== Prodelphinidin ==

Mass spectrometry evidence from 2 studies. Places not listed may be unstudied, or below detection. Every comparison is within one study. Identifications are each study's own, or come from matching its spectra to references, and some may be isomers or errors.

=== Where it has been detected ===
  fine root (Geranium pratense): 1 study
  leaf (Lathyrus pratensis): 1 study
  needle (Pinus nigra): 1 study